Small molecules in culture medium conditioned by human primary skin fibroblasts (HT01)

The spent medium of healthy-donor human primary fibroblasts was collected after 24 h of culture with drug vehicle. The cells were grown in MEM with fetal bovine serum, glutamine, non-essential amino acids and vitamin C. Metabolites were measured with a targeted panel of standards by hydrophilic-interaction chromatography and triple-quadrupole MS in negative ion mode.

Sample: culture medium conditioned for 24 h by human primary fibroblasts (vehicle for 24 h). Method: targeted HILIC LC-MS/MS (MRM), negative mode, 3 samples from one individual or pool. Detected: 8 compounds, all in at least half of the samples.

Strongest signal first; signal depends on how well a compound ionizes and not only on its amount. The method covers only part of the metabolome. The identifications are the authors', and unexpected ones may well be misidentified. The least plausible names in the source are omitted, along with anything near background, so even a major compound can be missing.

- Glutamine
- Serine
- Citraconic acid
- Succinic acid
- Histidine
- Pyridoxine or 1-Methylhistidine
- 1-Methyladenosine
- Ornithine

Glutamine dominates the signal, as expected for a medium supplemented with it, and serine, which the non-essential amino acid supplement supplies, comes second. Much of what is detected reflects the medium and serum rather than material released by the cells.